**Small molecules in human stool from a fatty liver disease cohort (HILIC, negative ion mode)**

Stool was collected from people with metabolic dysfunction-associated steatotic liver disease (MASLD) and from healthy controls in a study of how gut fungi, particularly Rhizopus species, relate to fatty liver. The samples were extracted with methanol, acetonitrile and water and profiled by untargeted liquid chromatography-mass spectrometry in negative ion mode. This list pools patients and controls to describe what human feces contains.

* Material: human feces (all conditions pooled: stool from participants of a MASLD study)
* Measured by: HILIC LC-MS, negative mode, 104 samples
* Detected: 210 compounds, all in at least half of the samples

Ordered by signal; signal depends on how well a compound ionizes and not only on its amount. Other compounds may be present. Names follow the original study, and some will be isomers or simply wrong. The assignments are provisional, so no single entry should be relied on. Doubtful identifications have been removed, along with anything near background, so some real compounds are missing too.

* Palmitic acid
* Linoleic acid
* Stearic acid
* Butyric acid
* Hypoxanthine
* Valeric acid or 2-Methylbutyric acid
* 7-Ketolithocholic acid
* Uracil
* Pentadecanoic acid
* Isoleucine
* Lithocholic acid 3-sulfate
* 3-(3-Hydroxyphenyl)propanoic acid
* 2-Hydroxyisocaproic acid
* Thymine
* Valine
* Uridine
* Phenylalanine
* Ketoleucine
* Pantothenic acid
* Leu-Val or Val-Ile
* Myristic acid
* Hydrocinnamic acid
* 2-Hydroxy-3-methylbutyric acid
* 12-Ketochenodeoxycholic acid
* Leu-Leu
* Glutamic acid
* Palmitoleic acid
* Heptadecanoic acid
* Pyruvic acid
* alpha-Linolenic acid
* Caproic acid
* Propionic acid
* Tyrosine
* Phenylacetic acid
* Thymidine
* p-Cresol sulfate
* Stercobilin
* Dehydrolithocholic acid
* Taurine
* Proline
* Dihomo-gamma-linolenic acid
* Deoxyuridine
* Malic acid
* 12,13-DiHOME
* FA 20:1
* Taurodeoxycholic acid
* Arachidonic acid
* Val-Val
* Hydroxyphenyllactic acid
* Ser-Leu or Leu-Ser
* Pyroglutamic acid
* Cholesterol sulfate
* N-Acetylmethionine
* Dihydroxyoctadecanoic acid
* Methylsuccinic acid
* N-Acetylleucine
* Xylose
* N-Acetylmuramic acid
* 7-Methylguanine
* Leu-Phe or Phe-Leu
* N-Acetylphenylalanine
* Serine
* Orotic acid
* Lauric acid
* 13-HODE
* Adenine
* Ferulic acid
* 4-Hydroxyphenylacetic acid
* Ala-Leu
* Glyceric acid
* Kynurenic acid
* Benzoic acid
* Leu-Met
* Thr-Leu
* Docosapentaenoic acid
* 1,7-Dimethyluric acid
* Val-Phe
* Met-Phe
* Ile-Gln
* Glutaric acid
* Pseudouridine
* Azelaic acid
* 5-Acetylamino-6-amino-3-methyluracil
* Glycoursodeoxycholic acid
* Val-Gln
* Indolelactic acid
* FA 22:6
* N-Acetylglutamic acid
* 5-Hydroxyindoleacetic acid
* Pro-Ile
* Maltose
* Dihydroferulic acid
* Phenol sulfate
* Leu-Tyr
* Creatinine
* Met-Leu
* Fructose
* Methylimidazoleacetic acid
* Tetradecanedioic acid
* N-Acetylneuraminic acid
* Val-Met
* Glucuronic acid
* Citric acid
* 2-Hydroxyglutaric acid
* Deoxyguanosine
* Indole-3-carboxaldehyde
* Pro-Val
* Isovalerylglycine
* PE 16:0_20:4
* 6-Oxopiperidine-2-carboxylic acid
* Allose or Altrose or Glucose or Mannose or Gulose or Idose or Galactose or Talose
* Trp-Leu
* myo-Inositol
* Thr-Thr
* Caprylic acid
* gamma-Glu-Leu
* 3-Methylindole
* Phosphate
* Isobutyrylglycine
* Homovanillic acid
* Val-Ala
* Glycolic acid
* Phe-Tyr
* Taurocholic acid
* 4-Hydroxycinnamic acid
* N-Acetylalanine
* Oxalic acid
* N-Acetylserine
* Pro-Thr
* 2-Oxo-4-methylthiobutanoic acid
* N-Acetyltryptophan
* Ala-Asp
* N2-Acetylornithine
* Catechol
* Malonic acid
* Gluconic acid
* Vanillic acid
* Lys-Ile
* 1,3,7-Trimethyluric acid
* Threonic acid
* Nonanoic acid
* Ala-Glu
* Allantoin
* Ala-Ser or Ser-Ala
* N-Acetylasparagine
* Quinic acid
* Dihydroorotic acid
* Thr-Phe
* Val-Tyr
* Trp-Ile
* Adipic acid
* 3-Isopropylmalic acid
* 1-Methyluric acid
* Val-Lys
* gamma-Glu-Glu
* Pimelic acid
* gamma-Glu-Thr or Thr-Glu
* Tyr-Ala
* N-Acetyltyrosine
* Urolithin A
* Sucrose
* Trp-Val
* Isomaltose
* Arginine
* 3-Hydroxyanthranilic acid
* Ala-Met
* Xanthosine
* Cytidine
* Biliverdin
* Acetylglycine
* Lys-Val
* N-Acetylhistidine
* Glycolithocholic acid
* LPE 18:2
* gamma-Glu-Gln
* Thr-Ala
* Ala-Phe
* Uric acid
* Ser-Thr
* Pro-Gly
* Ala-Gly
* 1,5-Anhydroglucitol
* Thr-Pro
* Ser-Pro
* N-Acetylproline
* Phe-Asp
* Pro-Trp
* Met-Ser
* Pro-Asn
* Suberic acid
* Met-Thr
* Ser-Tyr
* Phe-Gln
* Tiglylglycine
* Tyr-Gly
* Ser-Gly
* Ala-His
* Pro-Lys
* Stachyose
* Lys-Gln
* Thr-Lys
* Lys-Phe
* Carbamoylaspartic acid
* Lys-Asp
* Ala-Arg
* gamma-Glu-His
* Ser-Asp
* Ser-Lys
* Hydroxylysine
* Coproporphyrin I

Long-chain fatty acids such as palmitic, linoleic and stearic acid lead the list. The short-chain fatty acids butyrate and valerate (or its isomer 2-methylbutyrate), which come from microbial fermentation, rank close behind, along with secondary bile acids such as 7-ketolithocholic acid and lithocholic acid 3-sulfate. Microbial aromatic acids such as 3-(3-hydroxyphenyl)propanoic acid and the bile-pigment breakdown product stercobilin are also present, as expected for stool.